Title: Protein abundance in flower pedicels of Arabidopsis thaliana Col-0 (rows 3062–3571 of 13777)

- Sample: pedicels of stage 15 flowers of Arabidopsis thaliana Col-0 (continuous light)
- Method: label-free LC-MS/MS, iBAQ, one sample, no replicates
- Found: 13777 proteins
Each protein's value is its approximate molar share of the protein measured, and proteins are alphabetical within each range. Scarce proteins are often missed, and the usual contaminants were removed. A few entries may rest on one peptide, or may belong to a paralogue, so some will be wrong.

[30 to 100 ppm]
Malonate--CoA ligase (AAE13); Probable acyl-activating enzyme 5, peroxisomal (AAE5); ABC transporter B family member 28 (ABCB28); ABC transporter C family member 1 (ABCC1); Nuclear cap-binding protein subunit 1 (ABH1); Acyl-CoA-binding domain-containing protein 1 (ACBP1); Arogenate dehydratase/prephenate dehydratase 6, chloroplastic (ADT6); ATPase 2, plasma membrane-type (AHA2); AT-hook motif nuclear-localized protein 10 (AHL10); PHD finger protein ALFIN-LIKE 3 (AL3); Acyl-acyl carrier protein thioesterase ATL3, chloroplastic (ALT3); THO complex subunit 4D (ALY4); AMP deaminase (AMPD); AP-2 complex subunit sigma (AP17); Glucose-1-phosphate adenylyltransferase large subunit 2, chloroplastic (APL2); Putative L-ascorbate peroxidase 6 (APX6); Auxin response factor 8 (ARF8); Germin-like protein subfamily 2 member 2 (At1g02335); Uncharacterized TPR repeat-containing protein At1g05150 (At1g05150); NADPH-dependent pterin aldehyde reductase (At1g10310); Polygalacturonase (At1g10640).
Coiled-coil domain-containing protein (At1g16210); (thale cress) hypothetical protein (At1g17620); Ketose-bisphosphate aldolase class-II family protein (At1g18270); AT1G19140; Regulator of chromosome condensation (RCC1) family protein (At1g19880); RNA-binding (RRM/RBD/RNP motifs) family protein (At1g20880); Calcium-binding EF hand family protein (At1g21630); Transmembrane emp24 domain-containing protein p24delta5 (At1g21900); E3 ubiquitin-protein ligase RNF170 (At1g22510); Protein groES (At1g23100); (thale cress) hypothetical protein (At1g23440); Ubiquitin-fold modifier-conjugating enzyme 1 (At1g27530); GDSL esterase/lipase At1g28580 (At1g28580); Carbohydrate-binding X8 domain superfamily protein (At1g29380); Uncharacterized protein T1P2.9 (At1g29980); MOSC domain-containing protein (At1g30910); Probable eukaryotic translation initiation factor 5-1 (At1g36730); Uncharacterized protein At1g43690 (At1g43690); Dihydrolipoyllysine-residue acetyltransferase component 3 of pyruvate dehydrogenase complex, mitochondrial (At1g54220); At1g54500/F20D21_31 (At1g54500); ZCW7 (At1g59600).
Putative transferase At1g60990, chloroplastic (At1g60990); F1N19.7 (At1g64500); Glucan endo-1,3-beta-glucosidase 8 (At1g64760); AR401 (At1g66680); Uncharacterized protein (At1g69250); Nuclear transport factor 2 (NTF2) family protein (At1g71480); At1g72640 (At1g72640); Protein ROOT HAIR DEFECTIVE 3 homolog 1 (At1g72960); Ribulose bisphosphate carboxylase/oxygenase activase, chloroplastic (At1g73110); (thale cress) hypothetical protein (At1g73940); Pollen Ole e 1 allergen and extensin family protein (At1g78040); RNA-binding (RRM/RBD/RNP motifs) family protein (At1g78260); EP1-like glycoprotein 1 (At1g78820); AT1G80030 protein (At1g80030); Protein LURP-one-related 5 (At1g80120); Putative clathrin assembly protein At2g01600 (At2g01600); Expressed protein (At2g17972); Copia-like retroelement pol polyprotein (At2g19680); (thale cress) hypothetical protein (At2g25670); At2g32600/T26B15.16 (At2g32600); Uncharacterized protein (At2g37400).
Uncharacterized protein At2g38710 (At2g38710); Appr-1-p processing enzyme family protein (At2g40600); CTEXP (At2g40730); Nucleusenvelope protein (At2g43630); At2g43780/F18O19.11 (At2g43780); Desiccation-related protein At2g46140 (At2g46140); NADPH-dependent aldehyde reductase-like protein, chloroplastic (At3g03980); REF/SRPP-like protein At3g05500 (At3g05500); soluble epoxide hydrolase (At3g05600); At3g05625 (At3g05625); Translation initiation factor eIF2B subunit beta (At3g07300); (thale cress) hypothetical protein (At3g07640); Rubisco methyltransferase family protein (At3g07670); (thale cress) hypothetical protein (At3g09580); GDSL esterase/lipase At3g14220 (At3g14220); Peptide N-acetyl-beta-D-glucosaminyl asparaginase amidase A N-terminal domain-containing protein (At3g14920); At3g15110 (At3g15110); Leucine-rich repeat (LRR) family protein (At3g15410); AT3G15480; AT3G15690; Pyridoxamine 5'-phosphate oxidase family protein (At3g21140).
DUF7081 domain-containing protein (At3g22520); Uncharacterized protein At3g23325 (At3g23325); At3g27230 (At3g27230); Uncharacterized protein (At3g46630); Alpha/beta-Hydrolases superfamily protein (At3g47560); soluble epoxide hydrolase (At3g51000); Clathrin light chain 3 (At3g51890); Uncharacterized protein At3g52920 (At3g52920); 2,3-bisphosphoglycerate-independent phosphoglycerate mutase (At3g53470); beta-galactosidase (At3g54440); Integral membrane HRF1 family protein (At3g59500); AT3G61980; AT4g00090/F6N15_8 (At4g00090); GDSL esterase/lipase At4g01130 (At4g01130); At4g01897 (At4g01897); AT4g02370 protein (At4g02370); Transducin family protein (At4g03020); Uncharacterized protein At4g09620 (At4g09620); At4g09890 (At4g09890); GDSL esterase/lipase At4g10955 (At4g10955); AT4G12290.
Alpha/beta-Hydrolases superfamily protein (At4g17470); Spliceosome associated protein-like (At4g21660); AT4G22720; glucose-6-phosphate 1-epimerase (At4g23730); Phosphorylase superfamily protein (At4g24350); Pyridoxal phosphate homeostasis protein (At4g26860); Molybdate-anion transporter (At4g27720); GDSL esterase/lipase At4g28780 (At4g28780); AT4G29260; S-adenosyl-L-methionine-dependent methyltransferases superfamily protein (At4g29590); Small ribosomal subunit protein mS47 (At4g31810); ER membrane protein complex subunit 7 homolog (At4g32130); Vacuolar-processing enzyme gamma-isozyme (At4g32940); Uncharacterized protein At4g33360 (At4g33360); Probable protein phosphatase 2C 62 (At4g33500); Pantothenate kinase (At4g35360); Pentatricopeptide repeat-containing protein At4g35850, mitochondrial (At4g35850); (thale cress) hypothetical protein (At4g39510); GDSL esterase/lipase At5g03610 (At5g03610); aspartyl aminopeptidase (At5g04710); AT5G05520.
Protein Asterix (At5g07960); Acyl-CoA N-acyltransferases (NAT) superfamily protein (At5g11340); AT5G11720; AT5G14540 protein (At5g14540); Uncharacterized protein At5g15610 (At5g15610); At5g16040 (At5g16040); D-xylose-proton symporter-like 2 (At5g17010); AT5G17070; Anamorsin homolog (At5g18400); Zinc finger CCCH domain-containing protein 58 (At5g18550); CHCH domain-containing protein (At5g18920); Uncharacterized protein (At5g19860); (thale cress) hypothetical protein (At5g20140); Zn-dependent exopeptidases superfamily protein (At5g20660); Succinate--CoA ligase [ADP-forming] subunit alpha-2, mitochondrial (At5g23250); Uncharacterized protein At5g23575 (At5g23575); Uncharacterized protein (At5g40080); AT5G44020; GDSL esterase/lipase At5g45670 (At5g45670); AT5G51400; Large ribosomal subunit protein bL9c (At5g53070).
DUF7725 domain-containing protein (At5g53620); Ribosomal protein L31 (At5g55125); Glucan endo-1,3-beta-glucosidase 13 (At5g56590); (thale cress) hypothetical protein (At5g58640); Uncharacterized protein (At5g64250); At5g64430 (At5g64430); Thioredoxin superfamily protein (At5g65840); GTPase ERA-like, chloroplastic (At5g66470); Autophagy-related protein 8a (ATG8A); Chaperone protein dnaJ 15 (ATJ15); Splicing factor SF3a60 homolog (ATO); Beta-galactosidase 5 (BGAL5); Beta-galactosidase 9 (BGAL9); Beta-glucosidase 31 (BGLU31); Brefeldin A-inhibited guanine nucleotide-exchange protein 3 (BIG3); Protein BOBBER 1 (BOB1); Serine/threonine-protein kinase BSK7 (BSK7); Serine/threonine-protein phosphatase BSL1 (BSL1); Chaperone protein dnaJ 50 (C50); Probable cinnamyl alcohol dehydrogenase 1 (CAD1); Protein C2-DOMAIN ABA-RELATED 10 (CAR10).
Receptor-like cytoplasmic kinase 1 (CARK1); Protein CASP (CASP); Carbon catabolite repressor protein 4 homolog 1 (CCR4-1); Cellulose synthase A catalytic subunit 1 [UDP-forming] (CESA1); Cellulose synthase A catalytic subunit 6 [UDP-forming] (CESA6); Cyclin-dependent kinases regulatory subunit 1 (CKS1); CLIP-associated protein (CLASP); CLP protease regulatory subunit CLPX3, mitochondrial (CLPX3); Probable calcium-binding protein CML14 (CML14); Probable calcium-binding protein CML50 (CML50); Cytochrome c oxidase subunit 1 (COX1); Calcium-dependent protein kinase 21 (CPK21); Calcium-dependent protein kinase 5 (CPK5); Protein CHLORORESPIRATORY REDUCTION 41, chloroplastic (CRR41); Cellulose synthase-like protein G2 (CSLG2); Protein CURVATURE THYLAKOID 1D, chloroplastic (CURT1D); Beta-fructofuranosidase, insoluble isoenzyme CWINV3 (CWINV3); Probable carboxylesterase 5 (CXE5); Thioredoxin-like protein CXXS1 (CXXS1); Strigolactone esterase D14 (D14); 4-hydroxy-tetrahydrodipicolinate reductase 2, chloroplastic (DAPB2).
Dihydrodipicolinate reductase-like protein CRR1, chloroplastic (DAPB3); Delta(3,5)-Delta(2,4)-dienoyl-CoA isomerase, peroxisomal (DCI1); Protease Do-like 7 (DEGP7); Protein DEFECTIVE IN EXINE FORMATION 1 (DEX1); 1,4-dihydroxy-2-naphthoyl-CoA thioesterase 1 (DHNAT1); Dynamin-2A (DRP2A); Dynamin-related protein 3A (DRP3A); Deoxyuridine 5'-triphosphate nucleotidohydrolase (DUT); 1-deoxy-D-xylulose-5-phosphate synthase, chloroplastic (DXS); Pyruvate dehydrogenase E1 component subunit beta-3, chloroplastic (E1-BETA-2); YTH domain-containing protein ECT2 (ECT2); Protein EDS1 (EDS1); Eukaryotic translation initiation factor 2 subunit alpha (EIF2A); emb1303; EMB2769; Protein EXORDIUM-like 2 (EXL2); Exocyst complex component EXO70A1 (EXO70A1); Oleoyl-acyl carrier protein thioesterase 2, chloroplastic (FATA2); Ferrochelatase-2, chloroplastic (FC2); Bifunctional bis(5'-adenosyl)-triphosphatase/adenylylsulfatase FHIT (FHIT); Peptidyl-prolyl cis-trans isomerase FKBP16-1, chloroplastic (FKBP16-1).
Fasciclin-like arabinogalactan protein 15 (FLA15); Bifunctional protein FolD 1, mitochondrial (FOLD1); Folylpolyglutamate synthase (FPGS1); Probable transmembrane GTPase FZO-like, chloroplastic (FZL); Glucose-6-phosphate 1-dehydrogenase 1, chloroplastic (G6PD1); Probable galacturonosyltransferase 9 (GAUT9); Nuclear pore complex protein GP210 (GB210); Golgin candidate 6 (GC6); Glycerophosphodiester phosphodiesterase GDPDL1 (GDPDL1); GLABRA2 expression modulator (GEM); Glucuronokinase 1 (GLCAK1); Gamma-soluble NSF attachment protein (GSNAP); Glutathione S-transferase U16 (GSTU16); Tetrapyrrole-binding protein, chloroplastic (GUN4); HISN6A; Hydroxyproline O-arabinosyltransferase 1 (HPAT1); Heat shock 70 kDa protein 15 (HSP70-15); Hexokinase-2 (HXK2); Protein-tyrosine-phosphatase IBR5 (IBR5); Importin subunit alpha-3 (IMPA3); Protein IQ-DOMAIN 28 (IQD28).
Iron-sulfur assembly protein IscA, chloroplastic (ISCA); Jasmonate-induced oxygenase 2 (JOX2); 3-ketoacyl-CoA synthase 2 (KCS2); 2-dehydro-3-deoxyphosphooctonate aldolase 2 (KDSA2); K(+) efflux antiporter 2, chloroplastic (KEA2); Kinesin-like protein KIN-14A (KIN14A); Kunitz trypsin inhibitor 5 (KTI5); Transcription factor KUA1 (KUA1); La protein 1 (LA1); Long chain base biosynthesis protein 1 (LCB1); Heterogeneous nuclear ribonucleoprotein Q (LIF2); Protein HOMOLOG OF MAMMALIAN LYST-INTERACTING PROTEIN 5 (LIP5); Lon protease homolog 1, mitochondrial (LON1); Lipoxygenase 6, chloroplastic (LOX6); Protein LOW PSII ACCUMULATION 1, chloroplastic (LPA1); 1-acyl-sn-glycerol-3-phosphate acyltransferase LPAT1, chloroplastic (LPAT1); Probable 1-acyl-sn-glycerol-3-phosphate acyltransferase 5 (LPAT5); Putative lipid phosphate phosphatase 3, chloroplastic (LPP3); Protein SUPPRESSOR OF NPR1-1 CONSTITUTIVE 4 (LRK10L-2.6); Sm-like protein LSM7 (LSM7); Multiprotein-bridging factor 1a (MBF1A).
Methylcrotonoyl-CoA carboxylase beta chain, mitochondrial (MCCB); Elongation factor G-2, mitochondrial (MEFG2); Methylesterase 3 (MES3); Septum site-determining protein minD homolog, chloroplastic (MIND1); Pre-mRNA-splicing factor SPF27 homolog (MOS4); MA3 DOMAIN-CONTAINING TRANSLATION REGULATORY FACTOR 1 (MRF1); MRPL11; Methylthioribose kinase (MTK); UDP-N-acetylmuramoyl-L-alanyl-D-glutamate--2,6-diaminopimelate ligase MurE homolog, chloroplastic (MURE); Protein NCA1 (NCA1); External alternative NAD(P)H-ubiquinone oxidoreductase B2, mitochondrial (NDB2); NDR1/HIN1-like protein 10 (NHL10); Protein NOI4 (NOI4); Chlorophyll(ide) b reductase NOL, chloroplastic (NOL); Protein NRT1/ PTR FAMILY 1.1 (NPF1.1); Protein NRT1/ PTR FAMILY 8.3 (NPF8.3); NADPH:quinone oxidoreductase (NQR); DNA-directed RNA polymerase II subunit 2 (NRPB2); Nucleolin 2 (NUCL2); Nuclear pore complex protein NUP155 (NUP155); Nuclear pore complex protein NUP50A (NUP50A).
Outer envelope pore protein 21B, chloroplastic (OEP21B); Protein ORANGE-LIKE, chloroplastic (ORLIKE); Polyadenylate-binding protein 2 (PABN2); Phytanoyl-CoA dioxygenase (PAHX); Phenylalanine ammonia-lyase 2 (PAL2); Pheophorbide a oxygenase, chloroplastic (PAO); Probable polyamine oxidase 5 (PAO5); Purple acid phosphatase 10 (PAP10); Probable plastid-lipid-associated protein 9, chloroplastic (PAP9); Phosphoenolpyruvate carboxykinase (ATP) 1 (PCK1); Sister chromatid cohesion protein PDS5 homolog A (PDS5A); Ethanolamine-phosphate cytidylyltransferase (PECT1); Proline-rich receptor-like protein kinase PERK1 (PERK1); Pleckstrin homology domain-containing protein 1 (PH1); Phytochrome B (PHYB); Protein-L-isoaspartate O-methyltransferase 1 (PIMT1); Auxin efflux carrier component 3 (PIN3); Pyridoxal reductase, chloroplastic (PLR1); PMP; Profilin-3 (PRF3); Protein arginine N-methyltransferase PRMT10 (PRMT10).
Photosystem I assembly factor PSA3, chloroplastic (PSA3); Photosystem II D1 precursor processing protein PSB27-H2, chloroplastic (PSB27-2); Protein PLASTID TRANSCRIPTIONALLY ACTIVE 14 (PTAC14); Pentatricopeptide repeat-containing protein At1g74850, chloroplastic (PTAC2); Protochlorophyllide-dependent translocon component 52, chloroplastic (PTC52); Pullulanase 1, chloroplastic (PU1); Pseudouridine-5'-phosphate glycosidase (PUMY); Plant UBX domain-containing protein 1 (PUX1); Plant UBX domain-containing protein 5 (PUX5); Vesicle-associated protein 2-1 (PVA21); Vesicle-associated protein 2-2 (PVA22); Aspartate carbamoyltransferase, chloroplastic (PYRB); Nicotinate-nucleotide pyrophosphorylase [carboxylating], chloroplastic (QPT); Ras-related protein RABG3e (RABG3E); Polyadenylate-binding protein RBP47A (RBP47A); Polyadenylate-binding protein RBP47C (RBP47C); Protein RETICULATA-RELATED 3, chloroplastic (RER3); Ferredoxin--NADP reductase, root isozyme 2, chloroplastic (RFNR2); Probable galactinol--sucrose galactosyltransferase 6 (RFS6); DEAD-box ATP-dependent RNA helicase 21 (RH21); Bifunctional riboflavin biosynthesis protein RIBA 1, chloroplastic (RIBA1).
26S proteasome regulatory subunit RPN13 (RPN13); 26S proteasome non-ATPase regulatory subunit 2 homolog B (RPN1B); DNA-directed RNA polymerase subunit beta' (rpoC1); DNA-directed RNA polymerase subunit beta'' (rpoC2); Small ribosomal subunit protein eS17w (RPS17D); Small ribosomal subunit protein eS26y (RPS26A); Root phototropism protein 2 (RPT2); Stearoyl-[acyl-carrier-protein] 9-desaturase 5, chloroplastic (S-ACP-DES5); Phosphoinositide phosphatase SAC6 (SAC6); Selenium-binding protein 2 (SBP2); Subtilisin-like protease SBT2.5 (SBT2.5); Serine carboxypeptidase-like 34 (SCPL34); Serine carboxypeptidase-like 35 (SCPL35); Serine carboxypeptidase-like 50 (SCPL50); Tropinone reductase homolog At2g29360 (SDR); Exocyst complex component SEC10a (SEC10a); Exocyst complex component SEC15B (SEC15B); Exocyst complex component SEC5A (SEC5A); Exocyst complex component SEC6 (SEC6); Protein SHOOT GRAVITROPISM 6 (SGR6); SH3 domain-containing protein 2 (SH3P2).
SNW/SKI-interacting protein (SKIP); Probable inactive shikimate kinase like 1, chloroplastic (SKL1); Sulfoquinovosyl transferase SQD2 (SQD2); Serine/threonine-protein kinase SRK2G (SRK2G); Signal recognition particle 9 kDa protein (SRP9); FACT complex subunit SSRP1 (SSRP1); Rhodanese-like domain-containing protein 10 (STR10); Sucrose transport protein SUC2 (SUC2); Cysteine--tRNA ligase, chloroplastic/mitochondrial (SYCO); Protein trichome birefringence-like 39 (TBL39); Tetraspanin-7 (TET7); Thiamine biosynthetic bifunctional enzyme TH1, chloroplastic (TH1); Mitochondrial import receptor subunit TOM20-3 (TOM20-3); Serine/threonine-protein phosphatase PP1 isozyme 2 (TOPP2); TPR1; TPR2; TPR4; TRM82; Thioredoxin H4 (TRX4); Tubulin alpha-1 chain (TUBA1); U1 small nuclear ribonucleoprotein A (U1A).
Splicing factor U2af large subunit B (U2AF65B); Ubiquitin-activating enzyme E1 2 (UBA2); UBP1-associated protein 2A (UBA2A); Ubiquitin-conjugating enzyme E2 7 (UBC7); Oligouridylate-binding protein 1B (UBP1B); Ubiquitin carboxyl-terminal hydrolase 2 (UBP2); Ubiquitin carboxyl-terminal hydrolase 2 (UCH2); UDP-glucose 4-epimerase 4 (UGE4); UDP-glucose:glycoprotein glucosyltransferase (UGGT); UDP-glycosyltransferase 74C1 (UGT74C1); UDP-glycosyltransferase 74D1 (UGT74D1); Regulator of nonsense transcripts UPF2 (UPF2); E3 ubiquitin-protein ligase UPL2 (UPL2); Probable uridine nucleosidase 2 (URH2); Vacuolar protein-sorting-associated protein 11 homolog (VPS11).

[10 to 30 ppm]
4-coumarate--CoA ligase-like 9 (4CLL9); ADP,ATP carrier protein 2, chloroplastic (AATP2); Protein ACTIVITY OF BC1 COMPLEX KINASE 1, chloroplastic (ABC1K1); Putative calcium-transporting ATPase 7, plasma membrane-type (ACA7); ACD32.1; ATPase 3, plasma membrane-type (AHA3); NADPH-dependent aldo-keto reductase, chloroplastic (AKR4C9); Inner membrane protein ALBINO3, chloroplastic (ALB3); Rac-like GTP-binding protein ARAC6 (ARAC6); ARO2; (thale cress) hypothetical protein (At1g04780); 1-aminocyclopropane-1-carboxylate oxidase homolog 3 (At1g06650); DUF7963 domain-containing protein (At1g12380); Uncharacterized membrane protein At1g16860 (At1g16860); Zinc-binding dehydrogenase family protein (At1g26320); SIT4 phosphatase-associated family protein (At1g30470); CTP synthase (At1g30820); RING-type E3 ubiquitin transferase (At1g52780); AT1G64430 protein (At1g64430); Plant/protein (At1g65900); Uncharacterized protein (At1g70650); Uncharacterized protein At1g72480 (At1g72480).
Glucan endo-1,3-beta-glucosidase 3 (At2g01630); Transmembrane protein (At2g05310); DUF1279 domain-containing protein (At2g20940); Uncharacterized protein At2g22400 (At2g22400); PITH domain protein (DUF1000) (At2g25950); Uncharacterized protein At2g26210 (At2g26210); CRL1 (At2g33590); Putative phospholipase (At2g39420); Uncharacterized protein At2g39795, mitochondrial (At2g39795); AT2G40316; Dihydroorotate dehydrogenase (DUF3598) (At2g44760); Probable cytochrome c oxidase subunit 5C-1 (At2g47380); GDSL esterase/lipase At3g05180 (At3g05180); AT3G08600; Coatomer subunit beta'-3 (At3g15980); (thale cress) hypothetical protein (At3g18580); Fe2OG dioxygenase domain-containing protein (At3g19010); Dynein beta chain, ciliary protein (At3g21400); dCTP pyrophosphatase 1 (At3g25400); 3-dehydroquinate synthase (At3g28760); Expp1 protein (At3g44150); Water stress and hypersensitive response domain-containing protein (At3g44380).
AT3g50560/T20E23_160 (At3g50560); Uncharacterized protein (At3g57990); At4g01410 (At4g01410); (thale cress) hypothetical protein (At4g10140); Probable enoyl-CoA hydratase 2, mitochondrial (At4g16800); Membrane lipoprotein (At4g17085); PPPDE domain-containing protein (At4g25680); AT4G27640 protein (At4g27640); Uncharacterized GPI-anchored protein At4g28100 (At4g28100); AT5G02710; (thale cress) hypothetical protein (At5g05950); THUMP domain-containing protein (At5g12410); At5g13560 (At5g13560); Mitochondrial substrate carrier family protein (At5g15640); Low-density receptor-like protein (At5g18850); Uncharacterized protein (At5g28740); AT5g42220/K5J14_2 (At5g42220); LOW PSII ACCUMULATION protein (DUF1995) (At5g48790); At5g52190 (At5g52190); Protein transport protein Sec61 subunit beta (At5g60460); (thale cress) hypothetical protein (At5g61220); Nuclear protein-like (At5g64270).
RuvB-like helicase (At5g67630); Mitochondrial inner membrane protease ATP23 (ATP23); ATP synthase subunit a-2 (ATP6-2); BAG family molecular chaperone regulator 4 (BAG4); Beta-amylase 1, chloroplastic (BAM1); Beta-glucosidase 26, peroxisomal (BGLU26); Cinnamyl alcohol dehydrogenase 4 (CAD4); SNF1-related protein kinase regulatory subunit gamma-1-like (CBSCBS2); Calcium-dependent protein kinase 11 (CPK11); Prolycopene isomerase, chloroplastic (CRTISO); Protein CROWDED NUCLEI 4 (CRWN4); S-sulfo-L-cysteine synthase (O-acetyl-L-serine-dependent), chloroplastic (CS26); COP9 signalosome complex subunit 2 (CSN2); Cysteine proteinase inhibitor 5 (CYS5); Dolichyl-diphosphooligosaccharide--protein glycosyltransferase subunit DAD1 (DAD1); DnaJ protein ERDJ2B (ERDJ2B); CAAX prenyl protease 1 homolog (FACE1); Glutathione hydrolase 3 (GGT3); Glutamate synthase 1 [NADH], chloroplastic (GLT1); Golgi SNAP receptor complex member 1-2 (GOS12); Probable glycerol-3-phosphate acyltransferase 8 (GPAT8); Histone deacetylase 9 (HDA9).
Heavy metal-associated isoprenylated plant protein 39 (HIPP39); 1-(5-phosphoribosyl)-5-[(5-phosphoribosylamino)methylideneamino] imidazole-4-carboxamide isomerase HISN3, chloroplastic (HISN3); Bifunctional phosphatase IMPL2, chloroplastic (HISN7); Alpha-hydroxynitrile lyase (HNL); Immune-associated nucleotide-binding protein 9 (IAN9); Laccase-11 (LAC11); Extradiol ring-cleavage dioxygenase (LIGB); Protein MITOFERRINLIKE 1, chloroplastic (MFL1); Mitochondrial intermembrane space import and assembly protein 40 homolog (MIA40); External alternative NAD(P)H-ubiquinone oxidoreductase B1, mitochondrial (NDB1); NAD(P)H-quinone oxidoreductase subunit 1, chloroplastic (ndhA); Probable serine/threonine-protein kinase PBL11 (PBL11); Phenylcoumaran benzylic ether reductase 1 (PCBER1); Probable manganese-transporting ATPase PDR2 (PDR2); ATP-dependent 6-phosphofructokinase 4, chloroplastic (PFK4); Thioredoxin domain-containing protein PLP3B (PLP3B); Pirin-like protein 2 (PRN2); PLASTID TRANSCRIPTIONALLY ACTIVE protein 6, chloroplastic (PTAC6); Heterogeneous nuclear ribonucleoprotein 1 (RNP1); Small ribosomal subunit protein uS9m (RPS9M); Probable 3'(2'),5'-bisphosphate nucleotidase 3 (SAL3); Serine acetyltransferase 5 (SAT5).
Subtilisin-like protease SBT1.5 (SBT1.5); Serine/arginine-rich SC35-like splicing factor SCL30 (SCL30); Preprotein translocase subunit SCY2, chloroplastic (SCY2); SH3 domain-containing protein 1 (SH3P1); SH3 domain-containing protein 3 (SH3P3); Probable inactive shikimate kinase like 2, chloroplastic (SKL2); Monocopper oxidase-like protein SKS1 (SKS1); Small nuclear ribonucleoprotein SmD3a (SMD3A); Serine protease SPPA, chloroplastic (SPPA); Squalene epoxidase 5 (SQE5); Protein STRICTOSIDINE SYNTHASE-LIKE 8 (SSL8); Sucrose synthase 6 (SUS6); Syntaxin-121 (SYP121); Probable low-specificity L-threonine aldolase 2 (THA2); Mitochondrial import inner membrane translocase subunit TIM50 (TIM50); Mitochondrial import receptor subunit TOM6 homolog (TOM6); Trafficking protein particle complex II-specific subunit 120 homolog (TRS120); Thioredoxin H9 (TRX9); Oligouridylate-binding protein 1A (UBP1A); Cytochrome b-c1 complex subunit 10, mitochondrial (UCRY); UFD1; Flavonol 3-O-glucosyltransferase UGT71C4 (UGT71C4).
UDP-glycosyltransferase 86A2 (UGT86A2); UDP-glycosyltransferase 92A1 (UGT92A1); Uridine/cytidine kinase UKL1, chloroplastic (UKL2); Vesicle transport v-SNARE 11 (VTI11); Myosin-17 (XI-K); Probable xyloglucan endotransglucosylase/hydrolase protein 7 (XTH7).